== Lipid species in serum of patients hospitalized with mild COVID-19 [1-204 of 408] ==

Serum was collected from patients hospitalized with COVID-19 in Naples, Italy, who were graded as mild on a seven-point clinical ordinal scale. Lipids were measured with a commercial targeted kit that injects the extract directly into a triple-quadrupole mass spectrometer, without chromatographic separation, and quantifies predefined lipid species against internal standards. Triglycerides are reported by one identified fatty acid plus the summed composition of the other two chains, and other classes mostly by total carbon number and double bonds.

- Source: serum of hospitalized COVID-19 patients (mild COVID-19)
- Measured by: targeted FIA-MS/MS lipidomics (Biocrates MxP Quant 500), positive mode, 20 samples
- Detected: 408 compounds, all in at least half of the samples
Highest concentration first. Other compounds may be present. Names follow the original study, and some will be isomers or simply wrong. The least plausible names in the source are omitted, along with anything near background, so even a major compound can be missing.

- CE 18:2
- TG 18:1_34:1
- CE 18:1
- TG 16:0_36:2
- TG 18:1_34:2
- PC 34:2
- TG 16:0_36:3
- CE 20:4
- TG 18:2_34:1
- CE 16:0
- TG 18:1_36:2
- PC 34:1
- PC 36:2
- TG 16:0_34:1
- PC 36:4
- TG 18:1_36:3
- TG 16:0_34:2
- TG 18:2_34:2
- LPC 16:0
- PC 36:3
- TG 18:1_32:1
- TG 18:1_32:0
- CE 15:0
- PC 38:4
- TG 18:2_36:2
- TG 16:0_36:4
- CE 18:3
- PC 38:6
- CE 16:1
- TG 18:1_36:1
- TG 16:1_34:1
- TG 18:2_32:0
- CE 20:0
- TG 18:2_36:3
- CE 22:6
- PC 36:1
- TG 16:1_36:2
- PC 38:3
- CE 20:5
- TG 18:2_32:1
- TG 18:1_34:3
- LPC 18:2
- TG 18:2_34:0
- TG 16:0_32:1
- TG 18:1_36:4
- PC 38:5
- CE 20:3
- TG 14:0_36:2
- TG 18:1_32:2
- TG 16:1_36:3
- TG 16:1_34:2
- LPC 18:1
- TG 18:1_30:0
- TG 16:0_34:3
- TG 18:2_36:1
- TG 18:0_36:2
- CE 20:1
- TG 16:0_32:0
- TG 18:3_34:1
- TG 14:0_34:1
- TG 16:0_34:0
- TG 18:0_36:3
- TG 20:4_34:1
- TG 14:0_36:3
- PC 40:6
- CE 14:0
- CE 18:0
- PC O-38:5
- PC O-36:4
- DG 16:0_16:0
- TG 18:1_30:1
- TG 18:1_33:1
- TG 16:0_32:2
- PC 32:0
- TG 18:0_34:2
- TG 14:0_34:2
- TG 18:2_34:3
- TG 18:2_36:4
- TG 20:4_36:2
- PC O-36:2
- PC 36:5
- TG 20:4_34:2
- PC 32:1
- PC O-38:4
- PC O-36:5
- TG 18:2_30:0
- PC O-34:2
- PC 34:3
- TG 18:3_34:2
- TG 22:6_34:1
- PC O-34:1
- TG 18:2_32:2
- LPC 14:0
- TG 18:1_38:5
- CE 17:0
- CE 15:1
- LPC 20:4
- TG 16:0_38:4
- TG 20:3_34:1
- TG 16:0_38:5
- TG 16:1_32:1
- TG 18:3_36:2
- PC O-36:1
- TG 16:1_34:0
- TG 22:6_34:2
- TG 16:0_36:5
- PC O-34:3
- TG 16:1_36:1
- TG 16:1_36:4
- PC O-36:3
- DG 18:1_18:2
- TG 20:4_36:3
- PC O-38:6
- TG 18:1_35:2
- TG 18:2_33:1
- TG 18:0_36:4
- TG 22:5_34:1
- PC 40:5
- TG 16:0_38:3
- TG 16:1_32:0
- TG 16:0_35:2
- DG 16:0_18:1
- TG 17:1_34:1
- TG 14:0_36:4
- TG 18:1_36:5
- TG 16:1_34:3
- TG 18:1_38:6
- TG 18:2_30:1
- TG 17:0_36:3
- TG 18:0_36:1
- TG 18:3_36:3
- TG 14:0_36:1
- TG 18:1_36:0
- TG 18:0_32:1
- TG 18:2_35:1
- CE 17:1
- HexCer 18:1;O2/24:1
- TG 18:1_33:2
- TG 16:0_35:1
- TG 18:1_33:0
- TG 20:3_34:2
- TG 16:0_40:6
- TG 18:0_32:0
- TG 16:0_38:6
- PC O-38:3
- TG 16:0_40:7
- TG 17:0_34:1
- HexCer 18:1;O2/22:0
- DG 18:1_18:1
- TG 20:2_34:1
- TG 16:0_33:1
- TG 18:3_32:0
- TG 18:2_38:5
- TG 18:2_31:0
- TG 22:5_34:2
- TG 20:4_32:0
- PC 30:0
- TG 18:3_32:1
- PC O-40:6
- TG 16:0_38:2
- TG 18:2_38:4
- TG 18:1_31:0
- Hex2Cer 18:1;O2/16:0
- PC O-40:5
- Cer 18:1;O2/24:0
- TG 14:0_34:0
- TG 20:4_32:1
- TG 18:1_34:4
- TG 20:1_34:1
- LPC 20:3
- TG 20:4_34:0
- TG 18:2_36:0
- TG 18:3_34:0
- LPC 16:1
- DG 18:2_18:2
- PC 40:4
- PC 32:2
- TG 18:2_35:2
- PC 38:0
- TG 18:1_30:2
- TG 20:5_34:1
- PC O-32:1
- CE 22:5
- TG 14:0_34:3
- DG 16:0_18:2
- TG 17:1_36:3
- TG 16:0_34:4
- TG 18:1_32:3
- TG 18:0_34:3
- TG 17:1_34:2
- TG 20:4_36:4
- TG 16:0_35:3
- LPC 17:0
- TG 20:3_36:3
- PC O-40:4
- TG 22:6_32:0
- TG 18:2_28:0
- TG 16:1_32:2
- TG 17:0_34:2
- TG 16:0_32:3
- TG 20:2_34:2
- HexCer 18:1;O2/24:0
- PC O-38:2
- TG 18:1_35:3

Cholesteryl linoleate (CE 18:2) ranks first; the next most abundant are triglycerides containing oleate and palmitate, cholesteryl oleate (CE 18:1) and PC 34:2. This matches the cholesteryl ester and triglyceride cores and the phosphatidylcholine surface of circulating lipoproteins. Because the extract is infused without separation, isobaric species that share a transition cannot be told apart, so each name may cover several isomers.